# Polar metabolites and fatty acids in Streptococcus pyogenes PS003 (M77) cells in RPMI 1640

PS003 is an emm type M77 Streptococcus pyogenes isolate from a vaginal swab. Cells grown overnight in brain heart infusion were incubated briefly in RPMI 1640, washed in cold saline and extracted. The extracts were profiled by targeted GC-MS/MS after derivatization.

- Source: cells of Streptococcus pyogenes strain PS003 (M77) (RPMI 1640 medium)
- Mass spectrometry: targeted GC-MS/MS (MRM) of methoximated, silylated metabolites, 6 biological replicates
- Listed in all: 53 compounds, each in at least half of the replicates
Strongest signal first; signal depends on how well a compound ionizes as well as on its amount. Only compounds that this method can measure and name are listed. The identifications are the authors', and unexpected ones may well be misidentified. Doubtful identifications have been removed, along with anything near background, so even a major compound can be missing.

- Aspartic acid
- Glutamic acid
- 3-Phosphoglyceric acid
- Asparagine
- Ornithine
- Threonine
- Glycine
- Nicotinamide
- Glycerol 3-phosphate
- Palmitic acid
- Adenine
- Stearic acid
- Uracil
- Phosphoenolpyruvic acid
- Lactic acid
- Dihydroxyacetone phosphate
- Uridine
- Valine
- 2-Phosphoglyceric acid
- Glycerol
- Leucine
- Proline
- Pantothenic acid
- Phenylalanine
- Pyruvic acid
- Lysine
- Fumaric acid
- Adenosine
- Alanine
- Fructose
- Citric acid
- Galactose
- Myristic acid
- Thymine
- Serine
- Isoleucine
- Lauric acid
- Oleic acid
- Tyrosine
- Ribose 5-phosphate
- Methionine
- Palmitoleic acid
- Ribose
- Succinic acid
- Glucose
- Cysteine
- Nicotinic acid
- 2-Oxoglutaric acid
- Carbamoylaspartic acid
- Mannose 6-phosphate
- Ribulose 5-phosphate
- Fructose 1-phosphate
- Malic acid

3-Phosphoglyceric acid ranks third here, alongside aspartate, glutamate, asparagine and ornithine. This reflects the prominence of glycolysis in this fermentative organism.